# Anionic metabolites detected in mouse feces by capillary electrophoresis-mass spectrometry

Feces were collected from 10- to 14-week-old fed mice, both wild-type and mice carrying one frameshifted copy of Kmt2c, and analysed together. Kmt2c (also called MLL3) encodes a histone H3 lysine 4 methyltransferase, and loss of one copy is linked to autism spectrum disorder. This list covers charged acidic metabolites detected by capillary electrophoresis-mass spectrometry in anion mode.

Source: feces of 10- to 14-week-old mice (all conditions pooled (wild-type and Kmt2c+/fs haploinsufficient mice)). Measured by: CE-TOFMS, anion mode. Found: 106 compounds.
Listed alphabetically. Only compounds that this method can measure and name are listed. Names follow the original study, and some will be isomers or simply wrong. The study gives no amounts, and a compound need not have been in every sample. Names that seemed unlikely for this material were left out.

• 2-Aminoethylphosphonic acid
• 2-Hydroxybutyric acid
• 2-Hydroxyisocaproic acid
• 2-Hydroxyvaleric acid
• 2-Oxo-4-methylthiobutanoic acid
• 2-Oxoglutaric acid
• 3'-AMP
• 3-Hydroxybutyric acid
• 3-Hydroxypropionic acid
• 3-Methyl-2-oxobutanoic acid
• 3-Phosphoglyceric acid
• 4-Hydroxycinnamic acid
• 4-Hydroxyphenylacetic acid
• 4-Hydroxyphenylpyruvic acid
• 4-Pyridoxic acid
• 5-Hydroxyindoleacetic acid
• 5-Hydroxypentanoic acid
• 6-Hydroxyhexanoic acid
• 6-Hydroxynicotinic acid
• 6-Phosphogluconic acid
• Acetylglycine
• ADP
• AMP
• Azelaic acid
• Butyric acid
• Capric acid
• Caproic acid
• Carbamoylaspartic acid
• Citric acid
• CMP
• Crotonic acid
• Cysteic acid
• Cytidine 2'-phosphate
• dAMP
• dCMP
• Deoxyribose 1-phosphate
• Desaminotyrosine
• Dihydroxyacetone phosphate
• Dodecanedioic acid
• dTMP
• Ferulic acid
• Formiminoglutamic acid
• Fructose 6-phosphate
• Fumaric acid
• Galactaric acid
• Galacturonic acid
• gamma-Glutamyltaurine
• GDP
• Gluconic acid
• Glucose 1-phosphate
• Glucose 6-phosphate
• Glyceric acid
• Glycerol 3-phosphate
• GMP
• Hydrocinnamic acid
• Hydroxyphenyllactic acid
• IMP
• Indole-3-acetic acid
• Indole-3-carboxylic acid
• Isethionic acid
• Ketoleucine
• Kynurenic acid
• Lactic acid
• Lauric acid
• Malic acid
• Mevalonic acid
• myo-Inositol 1-phosphate
• Myristoleic acid
• N-Acetyl-2-aminoadipic acid
• N-Acetyl-beta-alanine
• N-Acetylalanine
• N-Acetylaspartic acid
• N-Acetylglucosamine 1-phosphate
• N-Acetylglucosamine 6-phosphate
• N-Acetylglutamic acid
• N-Acetylglutamine
• N-Acetylleucine
• N-Acetylmethionine
• N-Acetylmuramic acid
• N-Acetylneuraminic acid
• N-Acetyltyrosine
• N-Glycolylneuraminic acid
• O-Succinylhomoserine
• Pantothenic acid
• Phenyllactic acid
• Phenylpyruvic acid
• Phosphoenolpyruvic acid
• Phosphoserine
• Propionic acid
• Pyroglutamic acid
• Pyruvic acid
• Quinic acid
• Quinolinic acid
• Ribose 5-phosphate
• Ribulose 5-phosphate
• Sebacic acid
• Sedoheptulose 7-phosphate
• Suberic acid
• Succinic acid
• Threonic acid
• Trehalose 6-phosphate
• UMP
• Uric acid
• Valeric acid
• Xanthosine
• Xanthurenic acid

Short-chain fatty acids such as butyric, propionic and valeric acid appear alongside microbial aromatic products such as desaminotyrosine, 4-hydroxyphenylacetic acid and indole-3-acetic acid, which is typical of gut bacterial fermentation. N-acetylmuramic acid, a component of bacterial cell walls, is also detected. Plant-derived acids such as quinic and ferulic acid most likely come from the chow.